## Polar metabolite changes in the mouse heart after myocardial ischemia-reperfusion (HILIC, negative ion mode)

Ischemia-reperfusion injury was produced in male C57BL/6J mice by temporarily blocking a coronary artery and then restoring blood flow. Sham mice had the same surgery without occlusion. Tissue from the infarct border zone of injured hearts was compared with left ventricle from sham hearts. Polar metabolites were measured with a targeted HILIC panel in negative ion mode.

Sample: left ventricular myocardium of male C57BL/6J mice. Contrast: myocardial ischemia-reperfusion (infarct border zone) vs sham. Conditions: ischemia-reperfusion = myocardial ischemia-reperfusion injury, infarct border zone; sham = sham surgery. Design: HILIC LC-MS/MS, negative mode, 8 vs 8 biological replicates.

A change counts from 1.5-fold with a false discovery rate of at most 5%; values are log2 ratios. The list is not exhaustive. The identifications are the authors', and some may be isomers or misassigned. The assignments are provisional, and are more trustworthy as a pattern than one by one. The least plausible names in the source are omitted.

Of 151 compounds tested, 24 were higher and 35 lower in “ischemia-reperfusion” than in “sham”.

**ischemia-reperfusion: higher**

| molecule | log2 ratio |
| --- | --- |
| Cholesterol sulfate | +2.1 |
| Ser-Val | +2.0 |
| Maltose | +2.0 |
| Indolelactic acid | +1.6 |
| Uric acid | +1.6 |
| Glu-Glu | +1.5 |
| 2-Hydroxy-3-methylbutyric acid | +1.4 |
| myo-Inositol | +1.4 |
| Taurocholic acid | +1.4 |
| Cystine | +1.4 |
| Glucose | +1.3 |
| Glucuronic acid | +1.3 |
| 2-Hydroxyisocaproic acid | +1.2 |
| Ile-Val | +1.1 |
| Cytidine | +1.0 |
| gamma-Glu-Ala | +1.0 |
| Serine | +0.9 |
| Dihydroorotic acid | +0.8 |
| Glyceric acid | +0.7 |
| dTMP | +0.7 |
| FA 22:4 | +0.7 |
| GTP | +0.7 |
| N6-Acetyllysine | +0.6 |
| Inositol 1-phosphate | +0.6 |

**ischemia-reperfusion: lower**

| compound | log2 ratio |
| --- | --- |
| IMP | -5.0 |
| N-Acetylornithine | -4.1 |
| GMP | -3.7 |
| His-Ser | -2.8 |
| 4'-Phosphopantothenic acid | -2.6 |
| UDP-glucose | -2.1 |
| UDP-galactose | -2.1 |
| Ascorbic acid | -1.8 |
| Pyrophosphate | -1.7 |
| Adenosine | -1.7 |
| Gly-Thr | -1.7 |
| Adenine | -1.4 |
| LPI 18:2 | -1.3 |
| Ribose 5-phosphate | -1.3 |
| CDP-choline | -1.3 |
| Inosine | -1.2 |
| CMP | -1.1 |
| Ala-Ser | -1.1 |
| LPE 18:0 | -1.1 |
| Arg-Ser | -1.1 |
| Succinyladenosine | -1.0 |
| Glutathione disulfide | -1.0 |
| LPE 22:5 | -1.0 |
| 3-Hydroxybutyric acid | -0.9 |
| LPE 22:6 | -0.9 |
| CDP-ethanolamine | -0.8 |
| Glycerol 3-phosphate | -0.8 |
| Creatine | -0.8 |
| Asp-Ile | -0.8 |
| Asp-Lys | -0.8 |
| LPI 16:0 | -0.8 |
| 2-Oxoglutaric acid | -0.7 |
| Pro-Gly | -0.7 |
| LPI 20:4 | -0.6 |
| Malic acid | -0.6 |

Several purine nucleotides and their breakdown products are lower after injury, including IMP, GMP, adenosine, inosine and adenine, as are creatine and several lysophospholipids. This fits loss of viable cardiomyocytes and their energy pools. Injured tissue also contains leaked blood and infiltrating immune cells, so some increases, such as glucose, uric acid and taurocholic acid, may partly reflect plasma within the damaged zone.